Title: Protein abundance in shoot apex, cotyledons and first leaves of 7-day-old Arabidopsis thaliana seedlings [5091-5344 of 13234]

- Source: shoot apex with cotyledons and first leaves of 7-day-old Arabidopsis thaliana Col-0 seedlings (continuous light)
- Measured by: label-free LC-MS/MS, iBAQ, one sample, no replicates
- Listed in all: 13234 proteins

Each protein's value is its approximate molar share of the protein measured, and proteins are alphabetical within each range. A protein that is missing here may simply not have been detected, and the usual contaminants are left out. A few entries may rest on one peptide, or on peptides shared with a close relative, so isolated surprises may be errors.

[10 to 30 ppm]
gene_name	accession	protein_name
ABC1	Q9SBB2	Protein ABC transporter 1, mitochondrial
ABC4	Q0WUA3	2-carboxy-1,4-naphthoquinone phytyltransferase, chloroplastic
ACA1	Q37145	Calcium-transporting ATPase 1
ACR3	O49285	ACT domain-containing protein ACR3
AHL13	Q940I0	AT-hook motif nuclear-localized protein 13
ALG9	Q9FZ49	Alpha-1,2-mannosyltransferase ALG9
APC1	Q9FLS8	Calcium-dependent mitochondrial ATP-magnesium/phosphate carrier protein 1
APK2	O49196	Adenylyl-sulfate kinase 2, chloroplastic
APRF1	Q9LYK6	Protein ANTHESIS POMOTING FACTOR 1
ARAD1	Q6DBG8	Probable arabinosyltransferase ARAD1
ARO2	AT5G66200	
At1g05910	F4IAE9	ATPase family AAA domain-containing protein At1g05910
At1g15370	AT1G15370	Coatomer subunit zeta
At1g17620	AT1G17620	(thale cress) hypothetical protein
At1g19860	Q56XU4	Zinc finger CCCH domain-containing protein 6
At1g20970	AT1G20970	Calponin-like domain protein
At1g31410	AT1G31410	Uncharacterized protein At1g31410
At1g59520	AT1G59520	(thale cress) hypothetical protein
At1g62600	Q94BV5	Flavin-containing monooxygenase FMO GS-OX-like 4
At1g78180	Q9C9R4	Probable mitochondrial adenine nucleotide transporter BTL2
At2g20390	AT2G20390	Cytochrome oxidase complex assembly protein
At2g35920	F4ILR7	DExH-box ATP-dependent RNA helicase DExH1
At2g42320	AT2G42320	Uncharacterized protein At2g42320
At2g42975	AT2G42975	(thale cress) hypothetical protein
At2g44525	AT2G44525	NADH dehydrogenase [ubiquinone] 1 alpha subcomplex assembly factor 3
At3g01800	AT3G01800	Ribosome-recycling factor, chloroplastic
At3g07790	AT3G07790	(thale cress) hypothetical protein
At3g10530	AT3G10530	BING4 C-terminal domain-containing protein
At3g18760	AT3G18760	Translation elongation factor EF1B/ribosomal protein S6 family protein
At3g51130	Q9SD33	PHAF1 protein At3g51130
At3g61770	AT3G61770	(thale cress) hypothetical protein
At3g63260	AT3G63260	non-specific serine/threonine protein kinase
At4g01040	AT4G01040	Chitinase domain-containing protein 1
At4g08310	AT4G08310	AT4G08310 protein
AT4G15820	AT4G15820	
AT4G17140	AT4G17140	
At4g17470	AT4G17470	Alpha/beta-Hydrolases superfamily protein
At4g26650	AT4G26650	HnRNP-like protein
At4g28100	Q9SUC9	Uncharacterized GPI-anchored protein At4g28100
At4g31460	AT4G31460	Large ribosomal subunit protein bL28m
At4g35905	AT4G35905	Protein preY, mitochondrial
AT4G36420	AT4G36420	
At5g19540	AT5G19540	Thermosome subunit gamma
At5g20200	AT5G20200	Nucleoporin-like protein
At5g28220	AT5G28220	ER membrane protein complex subunit 2
At5g35735	Q9FKH6	Cytochrome b561 and DOMON domain-containing protein At5g35735
At5g35740	AT5G35740	X8 domain-containing protein
At5g38990	Q9FID9	Probable receptor-like protein kinase At5g38990
At5g49930	AT5G49930	Uncharacterized protein At5g49930
AT5G51410	AT5G51410	
At5g53045	AT5G53045	At5g53043
At5g54855	AT5G54855	AT1g27100/T7N9_16
At5g58200	AT5G58200	Phosphoesterase
At5g60460	AT5G60460	Protein transport protein Sec61 subunit beta
AUX1	Q96247	Auxin transporter protein 1
B3GALT12	Q66GS2	Probable beta-1,3-galactosyltransferase 12
CFM3A	F4J2U9	CRM-domain containing factor CFM3A, chloroplastic/mitochondrial
CFM3B	F4JVH1	CRM-domain containing factor CFM3B, chloroplastic
CIP7	O80386	COP1-interacting protein 7
COG6	Q6NMI3	Conserved oligomeric Golgi complex subunit 6
CPK4	Q38869	Calcium-dependent protein kinase 4
CRY2	Q96524	Cryptochrome-2
CSLG3	Q0WVN5	Cellulose synthase-like protein G3
CYB561A	Q8L856	Transmembrane ascorbate ferrireductase 1
DGK5	Q9C5E5	Diacylglycerol kinase 5
EIF4G	Q76E23	Eukaryotic translation initiation factor 4G
ETG1	Q501D5	Mini-chromosome maintenance complex-binding protein
EXPA15	O80622	Expansin-A15
FPS2	Q43315	Farnesyl pyrophosphate synthase 2
FUC1	Q8GW72	Alpha-L-fucosidase 1
GLO3	Q24JJ8	Peroxisomal (S)-2-hydroxyacid oxidase GLO3
GRV2	F4IVL6	DnaJ homolog subfamily C GRV2
HCC1	Q8VYP0	Protein SCO1 homolog 1, mitochondrial
HDA5	Q8RX28	Histone deacetylase 5
HIPL2	Q94F08	HIPL2 protein
HMGB3	P93047	High mobility group B protein 3
ILL2	P54970	IAA-amino acid hydrolase ILR1-like 2
KEU	Q9C5X3	SNARE-interacting protein KEULE
KNAT4	P48001	Homeobox protein knotted-1-like 4
MKK5	Q8RXG3	Mitogen-activated protein kinase kinase 5
MPK16	Q8W4J2	Mitogen-activated protein kinase 16
MSRA5	Q9SL43	Peptide methionine sulfoxide reductase A5
ndhL	Q9CAC5	NAD(P)H-quinone oxidoreductase subunit L, chloroplastic
NPF4.6	Q8H157	Protein NRT1/ PTR FAMILY 4.6
NRPA1	Q9SVY0	DNA-directed RNA polymerase I subunit 1
NUG2	Q9C923	Nuclear/nucleolar GTPase 2
PAI2	Q42527	N-(5'-phosphoribosyl)anthranilate isomerase 2, chloroplastic
PHB4	Q9LK25	Prohibitin-4, mitochondrial
PIP5K5	Q9SLG9	Phosphatidylinositol 4-phosphate 5-kinase 5
PLMT	Q9SAH5	Phosphatidyl-N-methylethanolamine N-methyltransferase
PME46	Q9FF78	Probable pectinesterase/pectinesterase inhibitor 46
PRMT3	Q0WVD6	Probable protein arginine N-methyltransferase 3
PVA22	B9DHD7	Vesicle-associated protein 2-2
RANBPM	F4HYD7	Ran-binding protein M homolog
REIL1	Q8H1G5	Cytoplasmic 60S subunit biogenesis factor REI1 homolog 1
RH10	Q8GY84	DEAD-box ATP-dependent RNA helicase 10
RH28	Q9ZRZ8	DEAD-box ATP-dependent RNA helicase 28
RH42	Q8H0U8	DEAD-box ATP-dependent RNA helicase 42
RPL2-C	Q8VZU4	Large ribosomal subunit protein uL2my, C-terminal part
RPN8B	Q9C774	26S proteasome non-ATPase regulatory subunit 7 homolog B
RPS15AE	Q9M0E0	Small ribosomal subunit protein uS8my
RRP4	Q9ZVT7	Exosome complex component RRP4 homolog
SAC8	Q96328	Phosphoinositide phosphatase SAC8
SEH1	Q93VR9	Protein SEH1
SGPP	Q9ZVJ5	Haloacid dehalogenase-like hydrolase domain-containing protein Sgpp
SNAP33	Q9S7P9	SNAP25 homologous protein SNAP33
SSL11	P92976	Protein STRICTOSIDINE SYNTHASE-LIKE 11
SWO1	F4JP43	Protein SWOLLEN 1
TBL45	O80872	Protein trichome birefringence-like 45
TCP22	Q9C7G4	Transcription factor TCP22
TGD4	Q9M903	Protein TRIGALACTOSYLDIACYLGLYCEROL 4, chloroplastic
TOM2A	Q9C5W7	Tobamovirus multiplication protein 2A
TOP1A	P30181	DNA topoisomerase 1 alpha
TOR	Q9FR53	Serine/threonine-protein kinase TOR
TPK1	B9DGU7	Thiamine pyrophosphokinase 1
VHA-d1	Q9LJI5	V-type proton ATPase subunit d1
VIP6	B5X0I6	Protein CTR9 homolog
VPS41	P93043	Vacuolar protein sorting-associated protein 41 homolog
VPS52	Q94KD3	Vacuolar protein sorting-associated protein 52 A
WDR55	O80775	WD repeat-containing protein 55

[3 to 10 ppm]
gene	protein_id	protein_name
ACA2	O81108	Calcium-transporting ATPase 2, plasma membrane-type
AFPH2	Q9SV55	AFP homolog 2
APY1	Q9SQG2	Apyrase 1
At1g07080	AT1G07080	At1g07080/F10K1_15
At1g07790	Q9LQQ4	Histone H2B.1
At1g08530	AT1G08530	Chitinase-like protein
At1g09900	Q3EDF8	Pentatricopeptide repeat-containing protein At1g09900
At1g12850	AT1G12850	At1g12850/F13K23_8
At1g19690	AT1G19690	At1g19690
At1g23220	AT1G23220	Dynein light chain
At1g26740	AT1G26740	Large ribosomal subunit protein bL32m
At1g27020	AT1G27020	2-oxoadipate dioxygenase/decarboxylase
At1g43900	Q8VZN9	Probable protein phosphatase 2C 11
At1g47970	AT1G47970	At1g47970
At1g50570	AT1G50570	At1g50570
At1g60620	AT1G60620	DNA-directed RNA polymerases I and III subunit RPAC1
At1g60770	O22714	Large ribosomal subunit protein mL101 (rPPR4)
At1g62150	AT1G62150	Mitochondrial transcription termination factor family protein
At1g63810	AT1G63810	Nucleolar protein
AT1G65540	AT1G65540	
At1g68220	AT1G68220	Aerobic coproporphyrinogen-III oxidase (DUF1218)
At1g69020	AT1G69020	Prolyl endopeptidase
At1g76870	AT1G76870	(thale cress) hypothetical protein
At1g77480	AT1G77480	Aspartic proteinase Asp1
At1g80160	AT1G80160	GLYI7
AT2G01710	AT2G01710	
At2g14835	AT2G14835	Expressed protein
At2g21440	AT2G21440	Expressed protein
At2g23090	O64818	Uncharacterized protein At2g23090
At2g33600	AT2G33600	CRL2
At2g37680	AT2G37680	Glucose-induced degradation-like protein
At2g46230	AT2G46230	At2g46230/T3F17.12
At3g01920	AT3G01920	Threonylcarbamoyl-AMP synthase
At3g02710	AT3G02710	ARM repeat superfamily protein
At3g21540	AT3G21540	Putative WD-repeat protein
At3g24040	AT3G24040	Glycosyltransferase
At3g27930	AT3G27930	Beta-galactosidase
At3g52155	Q94BY1	Uncharacterized protein At3g52155, chloroplastic
At3g56120	Q93YU6	tRNA (guanine(37)-N(1))-methyltransferase 1
AT3G61980	AT3G61980	
At4g17370	AT4G17370	Oxidoreductase family protein
At4g20930	Q9SUC0	Probable 3-hydroxyisobutyrate dehydrogenase, mitochondrial
At4g24270	AT4G24270	RRM domain-containing protein
At4g25290	AT4G25290	DNA photolyase
At4g38370	AT4G38370	Phosphoglycerate mutase family protein
At5g01200	AT5G01200	(thale cress) hypothetical protein
At5g08420	AT5G08420	KRR1 small subunit processome component
At5g11890	AT5G11890	EMB3135
At5g13720	AT5G13720	Uncharacterized protein At5g13720
At5g19150	Q94AF2	ATP-dependent (S)-NAD(P)H-hydrate dehydratase
At5g19240	Q84VZ5	Uncharacterized GPI-anchored protein At5g19240
AT5G23200	AT5G23200	
At5g45510	Q8VZC7	Probable disease resistance protein At5g45510
At5g46620	AT5G46620	(thale cress) hypothetical protein
At5g47540	Q9FGK3	Putative MO25-like protein At5g47540
At5g52410	AT5G52410	Oxidoreductase/transition metal ion-binding protein
At5g52950	AT5G52950	LIM domain protein
At5g53650	AT5G53650	Transmembrane protein
At5g56730	Q9FJT9	Zinc protease PQQL-like
AT5G59840	AT5G59840	
B''ALPHA	Q9XGR4	Serine/threonine protein phosphatase 2A regulatory subunit B''alpha
B'DELTA	Q9ZQY6	Serine/threonine protein phosphatase 2A 55 kDa regulatory subunit B' delta isoform
BRR2C	Q9FNQ1	DExH-box ATP-dependent RNA helicase DExH14
CBL10	Q7FRS8	Calcineurin B-like protein 10
ChlADR2	Q9SQR2	NADPH-dependent aldehyde reductase 2, chloroplastic
CID3	Q8L793	Polyadenylate-binding protein-interacting protein 3
CML42	Q9SVG9	Calcium-binding protein CML42
CML49	Q8W4L0	Probable calcium-binding protein CML49
COPT2	Q9STG2	Copper transporter 2
CPN60A2	Q56XV8	Chaperonin 60 subunit alpha 2, chloroplastic
CYP65	Q9FJX0	Peptidyl-prolyl cis-trans isomerase CYP65
CYP72A15	Q9LUC5	Cytochrome P450 72A15
DDB1B	O49552	DNA damage-binding protein 1b
DOT2	Q9LFE0	SART-1 family protein DOT2
DRT101	P57750	Phosphoacetylglucosamine mutase
EDS1	Q9SU72	Protein EDS1
ELF9	AT5G16260	
ELM1	Q93YN4	Mitochondrial fission protein ELM1
GRP3	Q9SL15	Glycine-rich protein 3
HGL1	AT3G23640	
HSP70-8	Q9SKY8	Heat shock 70 kDa protein 8
INVB	Q9SW48	Probable alkaline/neutral invertase B
IPI:F1	IPI:F1	
IPK	Q8H1F7	Isopentenyl phosphate kinase
JAL5	Q9ZU23	Jacalin-related lectin 5
LDOX	Q96323	Leucoanthocyanidin dioxygenase
LLG1	Q9FKT1	GPI-anchored protein LLG1
LPEAT1	Q8L7R3	Lysophospholipid acyltransferase LPEAT1
MCM7	P43299	DNA replication licensing factor MCM7
MDC12.19	Q6GKV1	Protein GET4
MFDX2	Q8S904	Adrenodoxin-like protein 2, mitochondrial
MIA40	Q8GYJ4	Mitochondrial intermembrane space import and assembly protein 40 homolog
NCER2	Q304B9	Neutral ceramidase 2
ndhT	Q9SMS0	NAD(P)H-quinone oxidoreductase subunit T, chloroplastic
OMA1	Q9FLI5	Mitochondrial metalloendopeptidase OMA1
OSCA1.8	Q9FVQ5	Hyperosmolality-gated Ca2+ permeable channel 1.8
P4H1	Q9ZW86	Prolyl 4-hydroxylase 1
PABN3	Q9LX90	Polyadenylate-binding protein 3
PAE6	Q84JS1	Pectin acetylesterase 6
PAL4	Q9SS45	Phenylalanine ammonia-lyase 4
PAM71	Q94AX5	Protein PAM71, chloroplastic
PAO3	Q9LYT1	Polyamine oxidase 3
PDL2	Q6QJ72	Pterin-4-alpha-carbinolamine dehydratase 2, mitochondrial
PIP2-3	P30302	Aquaporin PIP2-3
PLDGAMMA1	Q9T053	Phospholipase D gamma 1
PLR3	O65679	Probable pinoresinol-lariciresinol reductase 3
PME1	Q43867	Pectinesterase 1
PPA4	Q9LFF9	Soluble inorganic pyrophosphatase 4
PXG4	Q9CAB7	Probable peroxygenase 4
RBM25	Q8VY15	RNA-binding motif protein 25
RBP47C'	Q9SX80	Polyadenylate-binding protein RBP47C'
RER1B	O48671	Protein RER1B
RH24	O22907	DEAD-box ATP-dependent RNA helicase 24
RNR2A	P50651	Ribonucleoside-diphosphate reductase small chain A
RRP44A	Q9SHL7	Exosome complex exonuclease RRP44 homolog A
SBT2.1	Q9SA75	Subtilisin-like protease SBT2.1
SCD2	Q8RWD5	Coiled-coil domain-containing protein SCD2
SDN3	Q8RXK2	Small RNA degrading nuclease 3
SHL	Q9FEN9	Chromatin remodeling protein SHL
SOT12	P52839	Cytosolic sulfotransferase 12
SPS2	Q9FY54	Probable sucrose-phosphate synthase 2
STIPL1	Q9SHG6	Septin and tuftelin-interacting protein 1 homolog 1
SYP61	Q946Y7	Syntaxin-61
TAA1	Q9S7N2	L-tryptophan--pyruvate aminotransferase 1
TFIIB1	P48512	Transcription initiation factor IIB-1
TMN6	Q9C720	Transmembrane 9 superfamily member 6
TPPI	F4KFG5	Probable trehalose-phosphate phosphatase I
TYW1	Q8RXN5	S-adenosyl-L-methionine-dependent tRNA 4-demethylwyosine synthase
UBP8	Q9C585	Ubiquitin carboxyl-terminal hydrolase 8
UPF2	F4IUX6	Regulator of nonsense transcripts UPF2
VPS32.2	Q9SZE4	Vacuolar protein sorting-associated protein 32 homolog 2
VPS9A	Q9LT31	Vacuolar protein sorting-associated protein 9A
XDH1	Q8GUQ8	Xanthine dehydrogenase 1
XXT1	Q9LZJ3	Xyloglucan 6-xylosyltransferase 1